== Genistein glucuronide ==

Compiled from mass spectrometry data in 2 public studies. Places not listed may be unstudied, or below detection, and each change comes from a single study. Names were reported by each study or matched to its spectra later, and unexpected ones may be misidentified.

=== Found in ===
• blood serum (Rattus norvegicus); 1 study

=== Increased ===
• blood serum of adult male C57BL/6J mice | high-fat diet vs standard diet, wild type | quantified only in WT high-fat diet (n=4)
• blood serum of adult male C57BL/6J mice | high-fat diet vs standard diet, NQO1 transgenic | quantified only in NQO1-Tg high-fat diet (n=5)